== Polar metabolites across glucose concentrations from 0 to 2% in Schizosaccharomyces pombe ==

Wild-type fission yeast was grown in EMM2 minimal medium with glucose ranging from none to the standard 2% (111 mM). In this range, cells divide normally down to about 5.6 mM glucose, divide erratically at 2.2–4.4 mM, and become largely quiescent at 1.1 mM. Without any glucose, division stops at once. Metabolites were measured by hydrophilic-interaction LC-MS in positive mode and identified against standards.

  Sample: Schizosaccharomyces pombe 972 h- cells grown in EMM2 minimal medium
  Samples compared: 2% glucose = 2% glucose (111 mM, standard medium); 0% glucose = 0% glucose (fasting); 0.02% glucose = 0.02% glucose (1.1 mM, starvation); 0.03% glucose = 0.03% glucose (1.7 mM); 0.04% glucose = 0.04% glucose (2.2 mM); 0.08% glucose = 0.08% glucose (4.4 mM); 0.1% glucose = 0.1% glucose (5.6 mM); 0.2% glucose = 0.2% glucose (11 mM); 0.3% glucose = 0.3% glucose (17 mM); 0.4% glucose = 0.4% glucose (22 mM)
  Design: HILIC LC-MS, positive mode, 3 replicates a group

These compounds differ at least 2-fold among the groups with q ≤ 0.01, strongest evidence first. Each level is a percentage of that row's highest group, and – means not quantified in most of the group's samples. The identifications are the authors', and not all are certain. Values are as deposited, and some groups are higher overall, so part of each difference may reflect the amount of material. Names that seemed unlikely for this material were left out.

Metabolite	2% glucose	0% glucose	0.02% glucose	0.03% glucose	0.04% glucose	0.08% glucose	0.1% glucose	0.2% glucose	0.3% glucose	0.4% glucose
CDP-choline	<1	100	10	2	1	<1	<1	<1	<1	<1
S-Adenosylmethionine	9	<1	100	92	66	10	11	9	8	9
ATP	87	1	46	60	54	89	84	100	93	97
Ferrichrome	22	<1	75	97	100	73	57	45	38	30
Hercynine	16	2	43	81	100	36	25	19	18	17
Adenosine	5	100	<1	1	2	<1	2	2	2	2
Dimethylhistidine	24	4	43	85	100	48	42	31	28	25
S-Adenosylhomocysteine	83	100	6	9	12	25	33	72	80	72
Trimethyllysine	25	7	79	90	100	42	35	31	25	28
Methylguanosine	14	8	44	100	86	44	43	39	40	37
Dimethylarginine	30	20	83	96	100	46	38	33	28	31
Dimethyllysine	41	22	82	100	80	39	35	34	35	36
Methyladenosine	24	15	44	100	99	52	50	34	36	39
NADP+	98	27	91	77	95	94	83	100	94	93
AMP	57	100	61	60	79	44	39	50	54	54
Glycerophosphocholine	100	65	56	50	46	81	73	84	90	89

S-adenosylmethionine, the cell's main methyl donor, peaks at 0.02–0.04% glucose, along with many methylated amino acids and nucleosides, hercynine and ferrichrome. In glucose-free cells ATP nearly disappears, while adenosine, AMP and CDP-choline reach their highest levels. The glucose-free samples also give a lower overall signal, so their low values partly reflect a general loss of metabolites.